Title: Stationary versus exponential-phase Leishmania lainsoni promastigotes: polar metabolites

When Leishmania promastigote cultures reach stationary phase, nutrients run low and waste accumulates, and the cells stop dividing and become quiescent. Here stationary-phase promastigotes of an EGFP-tagged Leishmania lainsoni clone were compared with proliferating exponential-phase promastigotes. Equal cell numbers of each were extracted and analysed by HILIC LC-MS in negative mode.

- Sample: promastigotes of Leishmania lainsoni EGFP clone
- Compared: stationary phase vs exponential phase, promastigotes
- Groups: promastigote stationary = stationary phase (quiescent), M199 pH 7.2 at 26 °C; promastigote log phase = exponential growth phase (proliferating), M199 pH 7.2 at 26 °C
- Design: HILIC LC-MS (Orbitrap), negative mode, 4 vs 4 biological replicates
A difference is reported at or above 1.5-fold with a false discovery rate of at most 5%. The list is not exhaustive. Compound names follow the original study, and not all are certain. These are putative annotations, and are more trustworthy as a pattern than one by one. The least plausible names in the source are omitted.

Of 9 compounds tested, none was higher and 7 lower in “promastigote stationary” than in “promastigote log phase”.

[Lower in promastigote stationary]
- UMP	11-fold, 4/4 agree
- Glycerol 3-phosphate	7-fold, 4/4 agree
- Taurine	4.2-fold, 4/4 agree
- Allantoin	3.8-fold, 4/4 agree
- Ribose 5-phosphate	2.8-fold, 4/4 agree
- Glucose	2.7-fold, 4/4 agree
- Phosphate	2.5-fold, 4/4 agree

All seven metabolites that pass the test are lower in stationary cells, with the largest drops in UMP and glycerol 3-phosphate. Taurine, allantoin, ribose 5-phosphate, glucose and phosphate also fall, in line with a broadly reduced metabolite content per cell in quiescence.